## Metabolite levels across phloem, cambium, expanding xylem and mature xylem in aspen (Populus tremula) stems

Serial tangential cryosections were cut across the wood-forming zone of mature aspen trees of one clone in midsummer. Each section was assigned anatomically to phloem, cambium, expanding xylem or mature xylem and profiled by gas chromatography–mass spectrometry after silylation. Together the four zones follow wood development from cell division through expansion to secondary wall formation and cell death.

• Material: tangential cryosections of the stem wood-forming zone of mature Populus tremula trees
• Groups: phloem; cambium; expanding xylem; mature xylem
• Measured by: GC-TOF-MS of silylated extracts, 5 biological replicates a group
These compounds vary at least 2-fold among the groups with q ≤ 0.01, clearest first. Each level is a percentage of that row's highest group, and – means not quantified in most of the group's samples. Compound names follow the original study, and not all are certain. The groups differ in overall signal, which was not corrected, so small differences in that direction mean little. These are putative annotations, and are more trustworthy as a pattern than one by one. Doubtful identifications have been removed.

| metabolite | phloem | cambium | expanding xylem | mature xylem |
| --- | --- | --- | --- | --- |
| Salicortin | 100 | 9 | 2 | 3 |
| Tremuloidin | 100 | 22 | 2 | 3 |
| Salicin | 100 | 13 | 4 | 7 |
| Fructose | 5 | 11 | 100 | 33 |
| Tremulacin | 100 | 27 | 7 | 6 |
| Salicyloylsalicin | 100 | 22 | 8 | 11 |
| Catechin | 100 | 27 | 9 | 11 |
| Benzoic acid | 90 | 100 | 50 | 29 |
| Dehydroascorbic acid | 14 | 18 | 100 | 16 |
| Glucose 6-phosphate | 47 | 33 | 100 | 87 |
| Urea | 100 | 69 | 45 | 20 |
| Glutaric acid | 100 | 90 | 49 | 23 |
| Galactonic acid | 61 | 32 | 100 | 85 |
| Squalene | 100 | 29 | 20 | 30 |
| Gluconic acid | 58 | 40 | 100 | 81 |
| 1-Caffeoylquinic acid | 69 | 100 | 38 | 32 |
| Glutamine | 88 | 49 | 68 | 100 |
| Ascorbic acid | 51 | 80 | 100 | 32 |
| 4-Hydroxybenzoic acid | 46 | 100 | 38 | 78 |
| Glyceric acid | 74 | 100 | 84 | 50 |
| Gluconolactone | 44 | 49 | 100 | 48 |

Salicortin, tremuloidin, salicin, tremulacin, salicyloylsalicin and catechin are highest in the phloem and far lower in the inner zones. This fits the bark as the main store of these defence phenolics. Fructose, dehydroascorbic acid, glucose 6-phosphate and gluconic and galactonic acids peak in the expanding xylem instead, and overall signal declines from phloem toward mature xylem as the share of living cells drops.